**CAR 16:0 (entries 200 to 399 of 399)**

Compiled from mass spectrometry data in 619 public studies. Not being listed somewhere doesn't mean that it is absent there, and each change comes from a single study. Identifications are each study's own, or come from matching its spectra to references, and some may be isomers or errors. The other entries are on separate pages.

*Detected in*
- Panc 10.05 cells (Homo sapiens); 1 study
- ISE6 cells (Ixodes scapularis); 1 study
- ISE6 cells (Ixodes scapularis with Anaplasma phagocytophilum); 1 study
- ISE6 cells (Ixodes scapularis with Borrelia burgdorferi); 1 study
- ISE6 cells (Ixodes scapularis with Rickettsia buchneri); 1 study
- forewing (Lycorma delicatula); 1 study
- anterior insular cortex (Macaca fascicularis); 1 study
- parietal cortex (Macaca fascicularis); 1 study
- primary visual cortex (Macaca fascicularis); 1 study
- colon (Macaca fascicularis); 1 study
- blood plasma (Macaca fascicularis with Plasmodium knowlesi); 1 study
- bone marrow plasma (Macaca fascicularis with Plasmodium knowlesi); 1 study
- blood plasma (Macaca mulatta with Plasmodium coatneyi); 1 study
- bone marrow plasma (Macaca mulatta with Plasmodium knowlesi); 1 study
- intestinal contents (Micropterus salmoides); 1 study
- bone marrow mesenchymal stromal cells (Mus musculus); 1 study
- bone marrow-derived dendritic cells (Mus musculus); 1 study
- glioblastoma (Mus musculus); 1 study
- cecal contents (Mus musculus with Clostridioides difficile); 1 study
- chondrocytes (Mus musculus); 1 study
- duodenal contents (Mus musculus); 1 study
- jejunal contents (Mus musculus); 1 study
- ileal contents (Mus musculus); 1 study
- enthesis interstitial fluid (Mus musculus); 1 study
- brown adipocytes (Mus musculus); 1 study
- sperm (Mus musculus); 1 study
- hematopoietic stem cells (Mus musculus); 1 study
- tumor-associated macrophages (Mus musculus); 1 study
- oral squamous cell carcinoma (Mus musculus); 1 study
- femur (Mus musculus); 1 study
- group 2 innate lymphoid cells (Mus musculus); 1 study
- hepatocellular carcinoma (Mus musculus); 1 study
- feces (Mus musculus with Rhizopus microsporus); 1 study
- BV-2 cells (Mus musculus); 1 study
- frontal lobe (Mus musculus); 1 study
- skin wound (Mus musculus); 1 study
- feces (Mus musculus with Limosilactobacillus fermentum); 1 study
- spleen B cells (Mus musculus); 1 study
- 4T1 tumor (Mus musculus); 1 study
- skin (Mus musculus); 1 study
- tear fluid (Mus musculus); 1 study
- KPC cells (Mus musculus); 1 study
- MSIE cells (Mus musculus); 1 study
- feces (Mus musculus with Saccharomyces boulardii); 1 study
- C2C12 cells (Mus musculus); 1 study
- intestine (Mus musculus); 1 study
- left ventricle (Mus musculus); 1 study
- liver tumor (Mus musculus); 1 study
- CD4+ T cells (Mus musculus); 1 study
- colorectal tumor (Mus musculus); 1 study
- colon contents (Mus musculus with Toxoplasma gondii); 1 study
- subcutaneous adipose tissue (Mus musculus); 1 study
- colonic contents (Mus musculus); 1 study
- gut contents (Mus musculus); 1 study
- intestinal contents (Mus musculus with Escherichia coli); 1 study
- stomach (Mus musculus); 1 study
- heart ventricle (Mus musculus); 1 study
- lens (Mus musculus); 1 study
- lens fiber cells (Mus musculus); 1 study
- epididymal white adipose tissue (Mus musculus); 1 study
- visceral white adipose tissue (Mus musculus); 1 study
- CD8-positive T cells (Mus musculus); 1 study
- liver (Mus musculus with Salmonella enterica); 1 study
- embryonic stem cells (Mus musculus); 1 study
- prostate (Mus musculus); 1 study
- fetal serum (Mus musculus); 1 study
- brown adipose tissue (Mus musculus); 1 study
- embryonic fibroblasts (Mus musculus); 1 study
- eye (Mus musculus); 1 study
- striatum (Mus musculus); 1 study
- articular cartilage (Mus musculus); 1 study
- alveolar macrophages (Mus musculus); 1 study
- bone marrow stromal cells (Mus musculus); 1 study
- bone marrow monocytes (Mus musculus); 1 study
- blood serum (Oreochromis niloticus); 1 study
- blood plasma (Oryctolagus cuniculus); 1 study
- longissimus dorsi muscle (Oryctolagus cuniculus); 1 study
- abdominal aorta (Oryctolagus cuniculus); 1 study
- feces (Ovis aries); 1 study
- skeletal muscle satellite cells (Ovis aries); 1 study
- feces (Panthera tigris altaica); 1 study
- esophagus (Rattus norvegicus); 1 study
- brain (Rattus norvegicus); 1 study
- colon (Rattus norvegicus); 1 study
- lung (Rattus norvegicus); 1 study
- kidney (Rattus norvegicus); 1 study
- myocardium (Rattus norvegicus); 1 study
- trigeminal nucleus caudalis (Rattus norvegicus); 1 study
- left ventricle (Rattus norvegicus); 1 study
- hippocampus (Rattus norvegicus); 1 study
- feces (Rhinolophus ferrumequinum); 1 study
- gill (Scapharca subcrenata); 1 study
- intestine (Seriola dumerili); 1 study
- midgut (Sesamia inferens); 1 study
- intestinal contents (Siniperca chuatsi); 1 study
- immature Sertoli cells (Sus scrofa); 1 study
- Sertoli cells (Sus scrofa); 1 study
- cervix (Sus scrofa); 1 study
- endometrium (Sus scrofa); 1 study
- colon contents (Sus scrofa); 1 study
- backfat (Sus scrofa); 1 study
- abdominal subcutaneous adipose tissue (Sus scrofa); 1 study
- bone marrow adipose tissue (Sus scrofa); 1 study
- epicardial adipose tissue (Sus scrofa); 1 study
- mammary adipose tissue (Sus scrofa); 1 study
- placenta (Sus scrofa); 1 study
- milk (Sus scrofa); 1 study
- liver (Sus scrofa); 1 study
- ileum (Sus scrofa); 1 study
- jejunal contents (Sus scrofa); 1 study
- pupa (Telenomus remus); 1 study
- larva (Tenebrio molitor); 1 study
- larva (Thitarodes xiaojinensis); 1 study
- feces (Trachemys scripta elegans); 1 study
- hindgut (microbial community with Bombus terrestris); 1 study

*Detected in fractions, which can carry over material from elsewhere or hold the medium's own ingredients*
- gastric cancer organoids, culture medium (Homo sapiens); 1 study
- HCE-T cells, culture medium (Homo sapiens); 1 study
- bone marrow, blood plasma (Macaca mulatta with Plasmodium knowlesi); 1 study

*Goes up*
- influenza A H1N1 (WSN) infection vs mock — human A549 lung adenocarcinoma cells — 4.2x (n=6)
- monocrotaline-induced PAH vs solvent control — blood plasma of rats — 1.7x (n=6)
- day 21 vs day 10 of experimental autoimmune myocarditis, vehicle-treated — blood plasma of male BALB/c mice with experimental autoimmune myocarditis — 1.9x (n=6)
- community-acquired pneumonia vs non-pneumonia controls — blood plasma of hospitalized adult patients — 2.3x (n=97)
- 1 week of wheel-running exercise vs sedentary — blood plasma of C57BL/6 mice — 3.9x (n=3)
- day of calving vs 21 days prepartum — blood plasma of multiparous Holstein dairy cows — 3.6x (n=22)
- ApcMin/+ vs wild type, both on a high-fat diet — blood serum of male mice on a 60% high-fat diet — 1.7x (n=6)
- intratracheal LPS (8 h) vs saline — serum of male C57BL/6 mice — 2x (n=5)
- podophyllotoxin (20 mg/kg/day) vs control — serum of Sprague-Dawley rats — 1.8x (n=7)
- heat stress vs normal control — blood serum of dairy goats — 1.6x (n=6)
- end-stage renal disease vs healthy — blood serum of adults — 1.8x (n=68)
- calorie restriction (fasted overnight) vs ad libitum feeding (not fasted) — blood serum of 87-week-old female C57BL/6J mice — 1.7x (n=8)
- calorie restriction in two meals (fasted overnight) vs ad libitum feeding (not fasted) — blood serum of 87-week-old female C57BL/6J mice — 1.6x (n=8)
- middle cerebral artery occlusion stroke vs sham surgery — brain of rats — 12x (n=6)
- tumour vs adjacent normal tissue, patients over 65 — breast tissue from women with hormone receptor-positive invasive breast cancer — 2.1x (n=9)
- intestinal Muc2 knockout vs wild type, both with cerulein-induced acute pancreatitis — cecal contents of mice — 2.7x (n=5)
- podophyllotoxin vs control — colonic feces of Sprague-Dawley rats — 39x (n=7)
- acute GVHD (bone marrow plus T cells) vs bone marrow only transplant — colonic feces of BALB/c recipient mice 14 days after allogeneic transplantation — 4.7x (n=6)
- cefaclor exposure vs no antibiotic — feces of male C57BL/6J mice — 2.9x (n=10)
- high-fat diet vs control diet — feces of mice — 2.8x (n=3)
- alimentary small cell lymphoma vs healthy — feces of pet cats — 6.6x (n=11)
- PCOS model (high-fat diet + DHEA) vs normal chow + vehicle — feces of female C57BL/6 mice — 4.6x (n=6)
- inflammatory bowel disease vs healthy controls — human feces — 14x (n=43)
- antibiotic treatment vs untreated — feces of female C57BL/6J mice — 1.7x (n=8)
- cecal transfer from exercise-trained vs sedentary donors, both with hindlimb immobilization — gastrocnemius muscle of adult female C57BL/6J mice — 1.7x (n=9)
- ECI2 overexpression vs negative control vector — human HCT116 colorectal cancer cells — 1.6x (n=3)
- fumin mutant vs iso31 control — heads of mixed-sex adult Drosophila melanogaster on the iso31 background — 2.4x (n=5)
- redeye mutant vs iso31 control — heads of mixed-sex adult Drosophila melanogaster on the iso31 background — 1.8x (n=5)
- high-fat diet vs chow, wild type at 4 months — heart ventricle tissue of mice — 3.5x (n=10)
- high-fat diet vs chow, wild type at 10 months — heart ventricle tissue of mice — 2.6x (n=6)
- high-fat diet vs chow, ob/ob at 2 months — heart ventricle tissue of mice — 4.2x (n=10)
- high-fat diet vs chow, ob/ob at 4 months — heart ventricle tissue of mice — 2.1x (n=9)
- high-fat diet vs chow, ob/ob at 10 months — heart ventricle tissue of mice — 2.2x (n=10)
- 3-bromopyruvate (2 h) vs water vehicle — human Hep-G2 hepatoblastoma cells — 35x (n=4)
- phenanthrene-9,10-dione (2 h) vs DMSO vehicle — human Hep-G2 hepatoblastoma cells — 4x (n=4)
- FCCP (2 h) vs DMSO vehicle — human Hep-G2 hepatoblastoma cells — 6.1x (n=4)
- menadione (2 h) vs DMSO vehicle — human Hep-G2 hepatoblastoma cells — 21x (n=4); this study has 3 more such comparisons
- palmitate (0.25 mM, 24 h) vs untreated — human HepG2 hepatoma cells — 4.6x (n=3)
- high-fat diet vs control diet — intestinal contents of largemouth bass (Micropterus salmoides) — 4x (n=6)
- ccRCC tumour vs adjacent normal kidney — surgically resected human kidney tissue from clear cell renal cell carcinoma patients — 3.9x (n=11)
- unilateral ischemia-reperfusion vs sham surgery (day 10) — kidney of adult male C57BL/6 mice — 2.2x (n=4)
- modified 30% inulin fiber diet vs regular diet — liver of young male C57BL/6J mice — 2x (n=5)
- high-fat high-sucrose diet vs low-fat low-sucrose diet — liver of C57BL/6 mice — 2.5x (n=8)
- high-fat high-sucrose diet vs chow, both with NaCl water, 12 months old — liver left lateral lobe of male C57BL/6J mice — 5.7x (n=8)
- grade III (anaplastic) vs grade I (benign) meningioma — human meningioma tumour tissue — 2.4x (n=6)
- 2 mM butyrate (2 days) vs untreated — immortalized mouse small intestinal epithelial (MSIE) cells — 2.1x (n=4)
- 2 months old vs newborn — ovaries of female Jining Gray goats — 1.5x (n=5)
- 14 °C vs 26 °C for 4 h — pupae of the egg parasitoid Telenomus remus dissected from Spodoptera frugiperda host eggs — 1.8x (n=6)
- Lactobacillus crispatus transwell co-culture (48 h) vs no bacteria — human SiHa cervical cancer cells — 1.9x (n=8)
- insulin adipogenic induction vs uninduced — cultured skeletal muscle satellite cells isolated from longissimus dorsi of 1-day-old Hu sheep — 3.2x (n=6)
- embryonic day 27 vs embryonic day 21 — skin of female Yulin black duck embryos — 2.8x (n=6)
- acute wound edge day 7 vs unwounded skin — skin biopsies from the lower leg of older human adults — 4.9x (n=13)
- acute wound edge day 7 vs day 1 — skin biopsies from the lower leg of older human adults — 2.9x (n=13)
- chronic venous ulcer edge vs unwounded skin — skin biopsies from the lower leg of older human adults — 5.2x (n=9)
- Tex44 knockout vs wild type — cauda epididymal spermatozoa of 8-week-old male mice — 2.3x (n=9)
- DCATH-2 training vs medium, both restimulated with LPS for 24 h — PMA-differentiated human THP-1 macrophage-like cells — 1.8x (n=3)
- high sugar diet (7 days) vs control diet, both fasted — bodies (thorax and abdomen) of adult male Drosophila melanogaster (w1118CS) — 3.4x (n=5)
- high sugar diet (7 days) vs control diet, both refed with glucose — bodies (thorax and abdomen) of adult male Drosophila melanogaster (w1118CS) — 2.6x (n=5)

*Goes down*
- 20% fermented brewer's spent grains diet vs basal diet — serum of 21-day-old male white-feathered broiler chickens — 3.1x (n=6)
- cholecystectomy vs sham operation, 6 weeks after surgery — serum of C57BL/6 mice — 1.6x (n=6)
- carbapenem-susceptible K. pneumoniae sepsis vs culture-negative sepsis — serum of adult sepsis patients — 1.9x (n=15)
- carbapenem-resistant K. pneumoniae sepsis vs culture-negative sepsis — serum of adult sepsis patients — 1.7x (n=15)
- alcohol dependence with 24 h withdrawal vs water controls — blood serum of Wistar rats — 1.9x (n=8)
- LPS (6 h) vs none, both IFN-γ-primed — bone marrow-derived macrophages from male C57BL/6 mice, differentiated with L929-conditioned medium — 1.7x (n=4)
- IFN-γ priming vs none, both LPS-stimulated — bone marrow-derived macrophages from male C57BL/6 mice, differentiated with L929-conditioned medium — 2.3x (n=4)
- Coxsackievirus A6 infection (3 dpi) vs uninfected — brain of ICR mice — 2.3x (n=6)
- influenza A virus infection (MOI 1, 12 h) vs mock — human Calu-3 lung adenocarcinoma cells — 1.8x (n=4)
- 24 h activation vs naive (0 h) — splenic CD8+ T cells from 8-week-old C57BL/6J mice, cultured in vitro — 1.6x (n=3)
- 48 h activation vs naive (0 h) — splenic CD8+ T cells from 8-week-old C57BL/6J mice, cultured in vitro — 1.7x (n=3)
- 96 h after activation vs naive (0 h) — splenic CD8+ T cells from 8-week-old C57BL/6J mice, cultured in vitro — 1.7x (n=3)
- DSS-induced colitis vs healthy control — cecal contents of C57 mice — 2.2x (n=8)
- DSS-induced colitis vs healthy control — colon tissue of male C57BL/6 mice — 2.7x (n=6)
- Pkm2 knockout (4-hydroxytamoxifen-induced Cre-ER) vs wild type — immortalized mouse embryonic fibroblasts (Pkm2 floxed, Cre-ER) — 2.4x (n=4)
- 12 months vs 6 months, vaginally delivered non-allergic infants — feces of human infants at risk of allergy — 4.1x (n=39)
- Yulin Tong Bu formula vs no treatment, both in PCOS model mice — feces of female C57BL/6 mice — 3x (n=6)
- Buyang Huanwu decoction vs untreated, both after middle cerebral artery occlusion — hippocampus of male Sprague-Dawley rats — 2.9x (n=8)
- high-fat diet vs control diet (17 weeks), Klb floxed mice — liver of mice — 3x (n=6)
- high altitude (4250 m) vs low altitude (2960 m) population — liver of adult male wild toad-headed lizards (Phrynocephalus vlangalii) — 1.8x (n=10)
- 4 months old vs 2 months old — ovaries of female Jining Gray goats — 2.2x (n=5)
- BCR knockout vs wild type, both with oligomycin (1 µM overnight) — human Ramos Burkitt lymphoma cells — 2.7x (n=4)
- gonadotropin-treated idiopathic hypogonadotropic hypogonadism vs healthy — seminal plasma of men — 2.2x (n=13)
- germ cell-specific Cpt1b knockout vs control — spermatozoa from the cauda epididymis of 8-week-old male mice — 4.7x (n=10)